## Epigallocatechin gallate

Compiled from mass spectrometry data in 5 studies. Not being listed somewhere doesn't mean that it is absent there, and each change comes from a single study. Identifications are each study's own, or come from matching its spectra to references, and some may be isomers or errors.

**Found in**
leaf (Camellia sinensis)	2 studies
tea infusion (Camellia sinensis)	1 study
leaf (Tetracera poggei)	1 study
berry (Vitis vinifera)	1 study